## TG 18:1_18:1_20:3

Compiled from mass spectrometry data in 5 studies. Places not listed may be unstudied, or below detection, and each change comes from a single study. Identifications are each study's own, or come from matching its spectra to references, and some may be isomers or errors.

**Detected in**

  HepG2 cells (Homo sapiens) [1 study]
  OVCAR-8 cells (Homo sapiens) [1 study]
  786-O cells (Homo sapiens) [1 study]
  cerebral cortex (Homo sapiens) [1 study]
  colon (Mus musculus) [1 study]
  liver (Mus musculus) [1 study]